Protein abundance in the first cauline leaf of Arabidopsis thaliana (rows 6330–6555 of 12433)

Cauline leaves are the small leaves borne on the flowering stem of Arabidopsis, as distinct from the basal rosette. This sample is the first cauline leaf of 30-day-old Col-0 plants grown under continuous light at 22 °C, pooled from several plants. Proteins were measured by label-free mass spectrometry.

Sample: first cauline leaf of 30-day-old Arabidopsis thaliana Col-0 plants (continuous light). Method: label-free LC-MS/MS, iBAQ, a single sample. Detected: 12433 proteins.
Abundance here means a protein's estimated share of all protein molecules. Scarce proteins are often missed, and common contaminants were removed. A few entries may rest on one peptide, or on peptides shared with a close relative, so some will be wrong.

* WD-40 repeat-containing protein MSI3 (MSI3) [O22469]  4.6 ppm
* Calcium-dependent mitochondrial ATP-magnesium/phosphate carrier protein 3 (APC3) [Q9LY28]  4.6 ppm
* SWI/SNF complex subunit SWI3A (SWI3A) [Q8W475]  4.6 ppm
* Small ribosomal subunit protein uS12m (RPS12) [P92532]  4.6 ppm
* AT5G37550  4.6 ppm
* ARM repeat superfamily protein (At3g56210) [AT3G56210]  4.5 ppm
* Phosphatidate phosphatase PAH1 (PAH1) [Q9SF47]  4.5 ppm
* Zinc finger CCCH domain-containing protein 37 (HUA1) [Q941Q3]  4.5 ppm
* Probable methyltransferase PMT11 (At2g39750) [O22285]  4.5 ppm
* Transcription factor bHLH3 (BHLH3) [O23487]  4.5 ppm
* Serine carboxypeptidase-like 9 (SCPL9) [O64811]  4.5 ppm
* Large ribosomal subunit protein uL14mz (HLP) [Q93Z17]  4.5 ppm
* Phosphoglycerate mutase family protein (At4g38370) [AT4G38370]  4.5 ppm
* Probable inactive histone-lysine N-methyltransferase SUVR2 (SUVR2) [Q9FNC7]  4.5 ppm
* Probable beta-D-xylosidase 2 (BXL2) [Q94KD8]  4.5 ppm
* Actin-related protein 2/3 complex subunit 2A (ARPC2A) [Q8LGI3]  4.5 ppm
* Shaggy-related protein kinase alpha (ASK1) [P43288]  4.5 ppm
* Mediator of RNA polymerase II transcription subunit 25 (MED25) [Q7XYY2]  4.5 ppm
* Zinc finger CCCH domain-containing protein 26 (ZFN2) [O48772]  4.5 ppm
* SUB1 [AT4G08810]  4.5 ppm
* GD3B (At4g20720) [AT4G20720]  4.5 ppm
* AT5G17930  4.5 ppm
* NADH dehydrogenase [ubiquinone] 1 alpha subcomplex subunit 12 (At4g26965) [AT4G26965]  4.5 ppm
* Protein CONSERVED IN THE GREEN LINEAGE AND DIATOMS 27, chloroplastic (CGLD27) [Q9FN15]  4.5 ppm
* Rac-like GTP-binding protein ARAC4 (ARAC4) [Q38919]  4.5 ppm
* TPR2 [AT1G04130]  4.5 ppm
* ABC transporter I family member 17 (ABCI17) [Q9C9W0]  4.5 ppm
* Ubiquitin system component Cue protein (At1g27752) [AT1G27752]  4.5 ppm
* CCHC-type domain-containing protein (At1g75560) [AT1G75560]  4.5 ppm
* Mediator of RNA polymerase II transcription subunit 23 (MED23) [F4I4P3]  4.5 ppm
* Peptidyl-prolyl cis-trans isomerase CYP59 (CYP59) [Q6Q151]  4.5 ppm
* YTH domain-containing family protein (At1g79270) [AT1G79270]  4.5 ppm
* La protein 2 (LA2) [Q0V7U7]  4.5 ppm
* Remorin 1.4 (REM1.4) [Q9FFA5]  4.5 ppm
* Putative UDP-glucuronate:xylan alpha-glucuronosyltransferase 3 (GUX3) [Q8W4A7]  4.5 ppm
* Uncharacterized protein At3g52050 (At3g52050) [AT3G52050]  4.5 ppm
* Monooxygenase 1 (MO1) [O81815]  4.5 ppm
* Serine/threonine-protein kinase TIO (TIO) [Q2QAV0]  4.5 ppm
* Protein NDR1 (NDR1) [O48915]  4.5 ppm
* Beclin-1-like protein (ATG6) [Q9M367]  4.5 ppm
* Glucose-inhibited division family A protein (At2g13440) [AT2G13440]  4.5 ppm
* ADP,ATP carrier protein 2, chloroplastic (AATP2) [P92935]  4.5 ppm
* bZIP transcription factor 30 (BZIP30) [Q9SIG8]  4.5 ppm
* AT5G50340  4.5 ppm
* Ubiquinol oxidase 4, chloroplastic/chromoplastic (AOX4) [Q56X52]  4.5 ppm
* Pentatricopeptide repeat-containing protein At3g51320 (At3g51320) [Q0WVU0]  4.5 ppm
* (thale cress) hypothetical protein (At1g27100) [AT1G27100]  4.5 ppm
* La-related protein 6A (LARP6A) [Q94A38]  4.5 ppm
* PRA1 family protein F4 (PRA1F4) [Q9LIC7]  4.5 ppm
* Coiled-coil domain-containing protein (At1g16210) [AT1G16210]  4.5 ppm
* Protein HEAT STRESS TOLERANT DWD 1 (HTD1) [Q9ZUN8]  4.5 ppm
* At1g68680 (At1g68680) [AT1G68680]  4.4 ppm
* Arabinosyltransferase XEG113 (XEG113) [Q8VXZ5]  4.4 ppm
* Pre-mRNA-splicing factor SPF27 homolog (MOS4) [Q949S9]  4.4 ppm
* Large ribosomal subunit protein uL16z (RPL10A) [Q93VT9]  4.4 ppm
* HnRNP-like protein (At4g26650) [AT4G26650]  4.4 ppm
* Succinate dehydrogenase subunit 4, mitochondrial (SDH4) [Q941A0]  4.4 ppm
* Phospholipase-like protein (PEARLI 4) family protein (At2g20950) [AT2G20950]  4.4 ppm
* DNA topoisomerase 1 alpha (TOP1A) [P30181]  4.4 ppm
* Protein TRACHEARY ELEMENT DIFFERENTIATION-RELATED 7 (TED7) [Q9FI79]  4.4 ppm
* 65-kDa microtubule-associated protein 3 (MAP65-3) [Q9FHM4]  4.4 ppm
* Protein MAIN-LIKE 2 (At2g04865) [F4IFD0]  4.4 ppm
* DAR GTPase 3, chloroplastic (DGP3) [Q8H1F6]  4.4 ppm
* Small ribosomal subunit protein bS18c (At1g07210) [AT1G07210]  4.4 ppm
* Probable protein phosphatase 2C 28 (At2g34740) [O64583]  4.4 ppm
* E3 SUMO-protein ligase SIZ1 (SIZ1) [Q680Q4]  4.4 ppm
* Proline-rich protein 3 (PRP3) [Q9LZJ7]  4.4 ppm
* Peroxidase 19 (PER19) [O22959]  4.4 ppm
* Uncharacterized protein (At1g71690) [AT1G71690]  4.4 ppm
* Small ribosomal subunit protein mL103 (rPPR7) (At4g36680) [Q9M065]  4.4 ppm
* At4g36190 (At4g36190) [AT4G36190]  4.4 ppm
* Twinkle homolog protein, chloroplastic/mitochondrial (At1g30680) [B5X582]  4.4 ppm
* E3 ubiquitin-protein ligase At1g12760 (At1g12760) [Q9LN71]  4.4 ppm
* At1g17490/F1L3_4 (At1g17490) [AT1G17490]  4.4 ppm
* AT2G17930  4.4 ppm
* UDP-glycosyltransferase 76B1 (UGT76B1) [Q9C768]  4.4 ppm
* AP-3 complex subunit delta (DELTA-ADR) [Q9C744]  4.4 ppm
* Aerobic coproporphyrinogen-III oxidase (DUF1218) (At1g68220) [AT1G68220]  4.4 ppm
* L-2-hydroxyglutarate dehydrogenase, mitochondrial (L2HGDH) [Q9LES4]  4.4 ppm
* DCC family protein At1g52590, chloroplastic (At1g52590) [Q9SSR1]  4.4 ppm
* (thale cress) hypothetical protein (At5g64130) [AT5G64130]  4.4 ppm
* NAP1-related protein 2 (NRP2) [Q8LC68]  4.4 ppm
* Tetraspanin-6 (TET6) [Q9C7C1]  4.4 ppm
* Probable disease resistance protein At5g45490 (At5g45490) [Q9FHI7]  4.4 ppm
* Pumilio homolog 24 (APUM24) [Q9LRZ3]  4.4 ppm
* Subtilisin-like protease SBT2.5 (SBT2.5) [O64481]  4.4 ppm
* Transducin family protein / WD-40 repeat family protein (At3g33530) [AT3G33530]  4.4 ppm
* Calcium-transporting ATPase 3, endoplasmic reticulum-type (ECA3) [Q9SY55]  4.4 ppm
* 26S proteasome regulatory subunit 8 homolog B (RPT6B) [Q94BQ2]  4.4 ppm
* Alpha/beta-Hydrolases superfamily protein (At3g48410) [AT3G48410]  4.4 ppm
* Uncharacterized protein At4g06744 (At4g06744) [Q8W3M4]  4.4 ppm
* (thale cress) hypothetical protein (At3g55290) [AT3G55290]  4.4 ppm
* AT-rich interactive domain-containing protein 3 (ARID3) [Q940Y3]  4.4 ppm
* 30-kDa cleavage and polyadenylation specificity factor 30 (CPSF30) [A9LNK9]  4.4 ppm
* 3beta-hydroxysteroid-dehydrogenase/decarboxylase isoform 1 (3BETAHSD/D1) [Q9FX01]  4.4 ppm
* Serine carboxypeptidase-like 7 (SCPL7) [Q9SQX6]  4.4 ppm
* Cysteine-rich receptor-like protein kinase 40 (CRK40) [Q9SYS3]  4.4 ppm
* (thale cress) hypothetical protein (At5g55670) [AT5G55670]  4.4 ppm
* Phosphatidate cytidylyltransferase 1 (CDS1) [O04928]  4.4 ppm
* mRNA export factor GLE1 (GLE1) [Q0WPZ7]  4.4 ppm
* DEAD-box ATP-dependent RNA helicase 47, mitochondrial (RH47) [Q8W4E1]  4.4 ppm
* Auxin transporter-like protein 1 (LAX1) [Q9LFB2]  4.4 ppm
* Serine/threonine-protein kinase PBS1 (PBS1) [Q9FE20]  4.4 ppm
* Probable sodium/metabolite cotransporter BASS6, chloroplastic (BASS6) [Q8VYY4]  4.4 ppm
* Indole-3-acetic acid-amido synthetase GH3.10 (GH3.10) [Q9ZNS2]  4.4 ppm
* RHOMBOID-like protein 3 (RBL3) [Q9LYP1]  4.4 ppm
* Heavy metal-associated isoprenylated plant protein 6 (HIPP06) [Q9LZF1]  4.4 ppm
* Uncharacterized protein At2g11000 (At2g11000) [AT2G11000]  4.4 ppm
* At1g67862/At1g67862 (At1g67865) [AT1G67865]  4.4 ppm
* Ribosome maturation factor (At4g10970) [AT4G10970]  4.3 ppm
* FAM91 carboxy-terminus protein (At1g35220) [AT1G35220]  4.3 ppm
* Zinc finger ZPR1-type domain-containing protein (At5g22480) [AT5G22480]  4.3 ppm
* Sphingosine-1-phosphate lyase (DPL1) [Q9C509]  4.3 ppm
* Protein PEP-RELATED DEVELOPMENT ARRESTED 1, chloroplastic (PRDA1) [Q1H5E9]  4.3 ppm
* SWI/SNF complex subunit SWI3C (SWI3C) [Q9XI07]  4.3 ppm
* Double-stranded RNA-binding protein 4 (DBR4) [Q8H1D4]  4.3 ppm
* BTB/POZ domain-containing protein At3g50780 (At3g50780) [Q9SVM0]  4.3 ppm
* AT1G19740  4.3 ppm
* 2-oxoisovalerate dehydrogenase subunit beta 1, mitochondrial (BCDH BETA1) [Q9SAV3]  4.3 ppm
* rhamnogalacturonan endolyase (At1g09910) [AT1G09910]  4.3 ppm
* Probable pectinesterase 8 (PME8) [O23038]  4.3 ppm
* Probable disease resistance protein At5g66900 (At5g66900) [Q9FKZ1]  4.3 ppm
* SIT4 phosphatase-associated family protein (At2g28360) [AT2G28360]  4.3 ppm
* Thaumatin-like protein (At4g38670) [AT4G38670]  4.3 ppm
* glucan endo-1,3-beta-D-glucosidase (At3g15800) [AT3G15800]  4.3 ppm
* Electron carrier/iron ion-binding protein (At1g32730) [AT1G32730]  4.3 ppm
* F-box protein SKIP16 (SKIP16) [Q9LND7]  4.3 ppm
* At1g51540 (At1g51540) [AT1G51540]  4.3 ppm
* ATPase family AAA domain-containing protein FIGL1 (FIGL1) [F4JEX5]  4.3 ppm
* Vacuolar iron transporter homolog 1 (VTL1) [Q9LPU9]  4.3 ppm
* Auxilin-related protein 1 (AUXI1) [Q9SU08]  4.3 ppm
* Probable dolichyl pyrophosphate Man9GlcNAc2 alpha-1,3-glucosyltransferase (At5g38460) [Q9FF17]  4.3 ppm
* Peptidyl-prolyl cis-trans isomerase CYP23 (CYP23) [Q8LDR3]  4.3 ppm
* Molybdate transporter 2 (MOT2) [Q0WP36]  4.3 ppm
* Myb-like domain-containing protein (At3g07565) [AT3G07565]  4.3 ppm
* Peptidyl serine alpha-galactosyltransferase (SERGT1) [Q8VYF9]  4.3 ppm
* Transcription factor SRM1 (SRM1) [Q9FNN6]  4.3 ppm
* Calmodulin-binding receptor-like cytoplasmic kinase 2 (CRCK2) [Q8VZJ9]  4.3 ppm
* HD/PDEase domain-containing protein (At1g17330) [AT1G17330]  4.3 ppm
* Pentatricopeptide repeat-containing protein At5g66520 (PCMP-H61) [Q9FJY7]  4.3 ppm
* Probable apyrase 6 (APY6) [O80612]  4.3 ppm
* Histone-lysine N-methyltransferase family member SUVH9 (SUVH9) [Q9T0G7]  4.3 ppm
* Probable carboxylesterase 11 (CXE11) [Q9LK21]  4.3 ppm
* Basic-leucine zipper (BZIP) transcription factor family protein (At1g58110) [AT1G58110]  4.3 ppm
* Replication factor C subunit 5 (RFC5) [Q9CAQ8]  4.3 ppm
* Dehydrogenase/reductase SDR family member FEY (FEY) [F4JJR8]  4.3 ppm
* Disease resistance like protein (At3g04210) [AT3G04210]  4.3 ppm
* At5g53043 (At5g53045) [AT5G53045]  4.3 ppm
* At1g61690 (At1g61690) [AT1G61690]  4.3 ppm
* Phosphoenolpyruvate carboxylase 3 (PPC3) [Q84VW9]  4.3 ppm
* Serine carboxypeptidase-like 10 (SCPL10) [O64810]  4.3 ppm
* Homeobox protein knotted-1-like 3 (KNAT3) [P48000]  4.3 ppm
* LysM domain receptor-like kinase 3 (LYK3) [F4IB81]  4.3 ppm
* Bifunctional dethiobiotin synthetase/7,8-diamino-pelargonic acid aminotransferase, mitochondrial (BIO3-BIO1) [B0F481]  4.3 ppm
* AT4G15820  4.3 ppm
* LisH and RanBPM domains containing protein (At1g06060) [AT1G06060]  4.3 ppm
* Uncharacterized protein At4g35560 (At4g35560) [AT4G35560]  4.3 ppm
* Serine/threonine-protein phosphatase PP-X isozyme 1 (PPX1) [P48529]  4.3 ppm
* Uncharacterized protein (At1g06510) [AT1G06510]  4.3 ppm
* F5O8.30 protein (At1g23750) [AT1G23750]  4.3 ppm
* Peroxidase 59 (PER59) [Q39034]  4.2 ppm
* NADPH:adrenodoxin oxidoreductase, mitochondrial (MFDR) [Q8W3L1]  4.2 ppm
* Probable inactive DNA (cytosine-5)-methyltransferase DRM3 (DRM3) [Q8H1E8]  4.2 ppm
* DDB1- and CUL4-associated factor homolog 1 (DCAF1) [Q9M086]  4.2 ppm
* Vacuolar fusion protein CCZ1 homolog B (CCZ1B) [C0Z274]  4.2 ppm
* Pescadillo homolog (PES) [Q9LYK7]  4.2 ppm
* Glutamine-rich protein (At5g17510) [AT5G17510]  4.2 ppm
* Cryptochrome DASH, chloroplastic/mitochondrial (CRYD) [Q84KJ5]  4.2 ppm
* Endoplasmic reticulum transmembrane protein (At1g11905) [AT1G11905]  4.2 ppm
* AT5g47090/K14A3_4 (At5g47090) [AT5G47090]  4.2 ppm
* Uncharacterized protein (At5g39090) [AT5G39090]  4.2 ppm
* Calcium-transporting ATPase 4, endoplasmic reticulum-type (ECA4) [Q9XES1]  4.2 ppm
* BTB/POZ domain-containing protein At1g67900 (At1g67900) [Q9C9V6]  4.2 ppm
* Actin-depolymerizing factor 5 (ADF5) [Q9ZNT3]  4.2 ppm
* Membrin-11 (MEMB11) [Q9SJL6]  4.2 ppm
* Exostosin family protein (At1g21480) [AT1G21480]  4.2 ppm
* Alcohol dehydrogenase transcription factor Myb/SANT-like family protein (At2g44730) [AT2G44730]  4.2 ppm
* Cytochrome P450 71B31 (CYP71B31) [Q9SCN2]  4.2 ppm
* Glycosyltransferase (At3g24040) [AT3G24040]  4.2 ppm
* Protein TONNEAU 1a (TON1A) [Q9FQ25]  4.2 ppm
* Alpha,alpha-trehalose-phosphate synthase [UDP-forming] 6 (TPS6) [Q94AH8]  4.2 ppm
* AT-rich interactive domain-containing protein 5 (ARID5) [Q0WNR6]  4.2 ppm
* AT-hook motif nuclear-localized protein 3 (AHL3) [Q9SB31]  4.2 ppm
* G patch domain-containing protein TGH (TGH) [Q8GXN9]  4.2 ppm
* Malate dehydrogenase 3, cytoplasmic (MDH3) [Q9FJU0]  4.2 ppm
* AT1G50120  4.2 ppm
* Uncharacterized protein (At5g12240) [AT5G12240]  4.2 ppm
* Auxin transporter-like protein 3 (LAX3) [Q9CA25]  4.2 ppm
* Serine/arginine-rich splicing factor RSZ22A (RSZ22A) [Q9SJA6]  4.2 ppm
* GPI transamidase component family protein / Gaa1-like family protein (At5g19130) [AT5G19130]  4.2 ppm
* Uncharacterized protein At5g11600 (At5g11600) [AT5G11600]  4.2 ppm
* Long-chain-alcohol oxidase FAO4B (FAO4B) [Q94BP3]  4.2 ppm
* E3 ubiquitin-protein ligase HOS1 (HOS1) [Q84JU6]  4.2 ppm
* Uncharacterized protein At2g38790 (At2g38790) [AT2G38790]  4.2 ppm
* L-ascorbate peroxidase 5, peroxisomal (APX5) [Q7XZP5]  4.2 ppm
* Uncharacterized protein At1g27385 (At1g27385) [AT1G27385]  4.2 ppm
* Tetratricopeptide repeat (TPR)-like superfamily protein (At5g20190) [AT5G20190]  4.2 ppm
* Protein EXECUTER 1, chloroplastic (EX1) [Q93YW0]  4.2 ppm
* non-specific serine/threonine protein kinase (At5g40030) [AT5G40030]  4.2 ppm
* Nicotinamidase 2 (NIC2) [Q9FMX7]  4.2 ppm
* Eukaryotic translation initiation factor-like protein (At1g11480) [AT1G11480]  4.2 ppm
* AT1G08220-like protein (At1g08220) [AT1G08220]  4.2 ppm
* GYF domain-containing protein (At1g24300) [AT1G24300]  4.2 ppm
* Cytochrome P450 71B35 (CYP71B35) [Q9LIP5]  4.2 ppm
* Probable inactive purple acid phosphatase 29 (PAP29) [Q9FMK9]  4.2 ppm
* DEAD-box ATP-dependent RNA helicase 26 (RH26) [Q9FNM7]  4.2 ppm
* Putative metallophosphoesterase At3g03305 (At3g03305) [Q0WVZ1]  4.2 ppm
* Replication factor C subunit 3 (RFC3) [Q8VXX4]  4.2 ppm
* Non-specific lipid transfer protein GPI-anchored 7 (LTPG7) [Q6NLF7]  4.2 ppm
* Acyl carrier protein 3, chloroplastic (ACP3) [P25702]  4.2 ppm
* AT3G42850  4.2 ppm
* Nudix hydrolase 16, mitochondrial (NUDT16) [Q9LHK1]  4.2 ppm
* Protein EXECUTER 2, chloroplastic (EX2) [Q94AT5]  4.2 ppm
* Protein phosphatase 2C 7 (HAB2) [Q9LNP9]  4.2 ppm
* EMB2759 [AT5G63050]  4.2 ppm
* DEAD-box ATP-dependent RNA helicase 39 (RH39) [Q56X76]  4.2 ppm
* (thale cress) hypothetical protein (At2g05260) [AT2G05260]  4.2 ppm
* Serine/threonine-protein kinase BSK6 (BSK6) [Q9M324]  4.2 ppm
* Endonuclease 1 (ENDO1) [Q9SXA6]  4.1 ppm
* Two-component response regulator ARR1 (ARR1) [Q940D0]  4.1 ppm
* Bifunctional inhibitor/plant lipid transfer protein/seed storage helical domain-containing protein (At5g48490) [AT5G48490]  4.1 ppm
* F-box/kelch-repeat protein At1g57790 (At1g57790) [Q9FVS1]  4.1 ppm
* Haloacid dehalogenase-like hydrolase (HAD) superfamily protein (At3g10970) [AT3G10970]  4.1 ppm
* Abscisic acid receptor PYL2 (PYL2) [O80992]  4.1 ppm
* Pyruvate, phosphate dikinase regulatory protein 2 (RP2) [Q9MAC9]  4.1 ppm
* Probable aquaporin SIP2-1 (SIP2-1) [Q9M1K3]  4.1 ppm